PC 42:1

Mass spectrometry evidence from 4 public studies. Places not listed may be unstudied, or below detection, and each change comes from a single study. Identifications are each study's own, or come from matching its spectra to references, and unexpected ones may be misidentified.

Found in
foreskin fibroblasts (Homo sapiens) — 1 study
blood serum (Homo sapiens) — 1 study
esophageal squamous cell carcinoma cells (Homo sapiens) — 1 study
blood plasma (Macaca fascicularis with Plasmodium knowlesi) — 1 study
bone marrow plasma (Macaca fascicularis with Plasmodium knowlesi) — 1 study